== PC 38:3 ==

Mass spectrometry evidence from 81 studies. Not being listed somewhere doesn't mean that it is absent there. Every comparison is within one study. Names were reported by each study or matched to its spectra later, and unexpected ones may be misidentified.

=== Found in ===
blood plasma (Homo sapiens): 9 studies
blood serum (Homo sapiens): 9 studies
heart (Mus musculus): 5 studies
liver (Mus musculus): 4 studies
blood serum (Mus musculus): 3 studies
blood plasma (Macaca mulatta with Plasmodium knowlesi): 2 studies
blood plasma (Mus musculus): 2 studies
seed (Arabidopsis thaliana): 1 study
seedling (Arabidopsis thaliana): 1 study
wing (Bombyx mori): 1 study
young adult (Caenorhabditis elegans): 1 study
lung (Canis lupus familiaris): 1 study
lung (Canis lupus familiaris with Toxocara canis): 1 study
seed (Chenopodium album): 1 study
seed (Chenopodium formosanum): 1 study
seed (Chenopodium quinoa): 1 study
whole adult fly (Drosophila melanogaster): 1 study
blood plasma (Gadus morhua): 1 study
peripheral blood mononuclear cells (Homo sapiens): 1 study
blood (Homo sapiens): 1 study
foreskin fibroblasts (Homo sapiens): 1 study
Huh7 cells (Homo sapiens): 1 study
iPSC-derived neural cells (Homo sapiens): 1 study
skeletal muscle (Homo sapiens): 1 study
heart left ventricle (Homo sapiens): 1 study
colorectal tumor (Homo sapiens): 1 study
neuroblastoma PDX-derived organoid cells (Homo sapiens): 1 study
urine (Homo sapiens): 1 study
kidney (Homo sapiens): 1 study
breast milk (Homo sapiens): 1 study
colorectal cancer organoids (Homo sapiens): 1 study
HEK293 cells (Homo sapiens): 1 study
esophageal squamous cell carcinoma cells (Homo sapiens): 1 study
OVCAR-8 cells (Homo sapiens): 1 study
corpus callosum (Homo sapiens): 1 study
monocyte-derived macrophages (Homo sapiens with Mycobacterium tuberculosis): 1 study
promastigotes (Leishmania donovani): 1 study
blood plasma (Macaca fascicularis with Plasmodium knowlesi): 1 study
bone marrow plasma (Macaca fascicularis with Plasmodium knowlesi): 1 study
blood plasma (Macaca mulatta with Plasmodium coatneyi): 1 study
bone marrow plasma (Macaca mulatta with Plasmodium knowlesi): 1 study
gastrocnemius muscle (Mus musculus): 1 study
BV-2 cells (Mus musculus): 1 study
tear fluid (Mus musculus): 1 study
C2C12 cells (Mus musculus): 1 study
feces (Mus musculus): 1 study
CD8-positive T cells (Mus musculus): 1 study
brown adipose tissue (Mus musculus): 1 study
cerebral cortex (Mus musculus): 1 study
alveolar macrophages (Mus musculus): 1 study
ovary (Mytilus edulis): 1 study
testis (Mytilus edulis): 1 study
blood plasma (Rattus norvegicus): 1 study
leaf (Solanum lycopersicum): 1 study
blood serum (Sus scrofa): 1 study
berry (Vitis vinifera): 1 study

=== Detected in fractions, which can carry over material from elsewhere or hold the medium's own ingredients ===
retina, photoreceptor outer segments (Danio rerio): 1 study
liver, microsomes (Gadus morhua): 1 study
blood plasma, very-low-density lipoproteins (Homo sapiens): 1 study
bone marrow, blood plasma (Macaca mulatta with Plasmodium knowlesi): 1 study
BV-2 cells, culture medium (Mus musculus): 1 study
hepatocytes, lipid droplets (Mus musculus): 1 study
SK-N-SH cells, virions (Tick-borne encephalitis virus with Homo sapiens): 1 study

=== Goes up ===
EDTA blood plasma of adults | 6-month convalescence vs acute COVID-19 | 1.6× (n=117)
upper jaw bone around the first molar extraction site of 10-week-old mice | lymphatic endothelial cell ablation (Lyve1-DTA) vs Lyve1-tdTomato control, both after tooth extraction | quantified only in lymphatic ablation (n=6)
human OVCAR-8 ovarian carcinoma cells | MMD re-expression vs empty vector, both in MMD knockout | 1.5× (n=3)

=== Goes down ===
lipid droplets isolated from hepatocytes of male C57BL/6 mice | fasted 14 h vs fed, ATGL knockout | 2.2× (n=3)
liver of female mice fed a high-fat, high-fructose, cholesterol-rich diet | hepatocyte PGC-1α4 overexpression vs Alb-Cre control, females on MASLD diet | 1.5× (n=10)
liver of male mice fed a high-fat, high-fructose, cholesterol-rich diet | hepatocyte PGC-1α4 overexpression vs Alb-Cre control, males on MASLD diet | 1.6× (n=11)